## Metabolites detected in Chinese mitten crab (Eriocheir sinensis) hepatopancreas by positive-mode LC-MS

Chinese mitten crabs, juvenile males, received histamine or a control by oral gavage for five days and were fasted for a day before dissection. Their hepatopancreas, the crustacean digestive gland that also stores nutrients and handles detoxification, was profiled by untargeted reverse-phase liquid chromatography–mass spectrometry in positive ion mode. The list names compounds annotated across control and histamine-exposed crabs together.

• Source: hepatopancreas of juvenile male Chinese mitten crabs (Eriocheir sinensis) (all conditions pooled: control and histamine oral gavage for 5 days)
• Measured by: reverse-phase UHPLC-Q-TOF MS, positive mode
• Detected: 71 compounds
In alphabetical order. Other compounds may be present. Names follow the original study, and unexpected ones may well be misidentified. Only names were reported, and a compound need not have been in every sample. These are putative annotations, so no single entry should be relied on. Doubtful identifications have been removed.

• 5'-Methylthioadenosine
• 5-Aminopentanoic acid
• Adenosine
• Ala-Leu
• AMP
• Arg-Glu
• Arginine
• Asp-Leu
• Astaxanthin
• Betaine
• CAR 10:0
• CAR 10:1
• CAR 12:0
• CAR 12:1
• CAR 14:0
• CAR 16:1
• CAR 18:1
• CAR 18:2
• CAR 20:4
• CAR 2:0
• CAR 3:0
• CAR 4:0
• CAR 5:0
• CAR 6:0
• CAR 8:0
• Carnitine
• Choline
• Cytidine
• dAMP
• Glu-Glu
• Glu-Leu
• Glu-Phe
• Glutamic acid
• Gly-Phe
• Glycerophosphocholine
• GMP
• Histamine
• Leu-Ile
• LPC 14:0
• LPC 15:0
• LPC 16:0
• LPC 16:1
• LPC 18:0
• LPC 18:2
• LPC 18:3
• LPC 20:1
• LPC 20:2
• LPC 20:4
• LPC 20:5
• LPC 22:5
• LPC 22:6
• LPC O-16:0
• LPC O-18:0
• LPE 16:0
• LPE 22:6
• Methionine
• MG 16:0
• MG 18:1
• N-Acetylhistamine
• N6,N6,N6-Trimethyllysine
• Pantothenic acid
• PC 16:0_18:1
• PC 16:0_18:2
• PE P-18:0/22:6
• Pyroglutamic acid
• S-Adenosylhomocysteine
• S-Adenosylmethionine
• Sphinganine
• Tryptophan
• Tyrosine
• UDP

A long series of acylcarnitines, from acetylcarnitine to arachidonoylcarnitine, stands out, consistent with fatty acid oxidation in this lipid-rich organ, along with many lysophosphatidylcholines. Astaxanthin is the typical red carotenoid of crustaceans. Histamine and N-acetylhistamine were detected, but some of the animals were dosed with histamine, so their presence may partly reflect the exposure.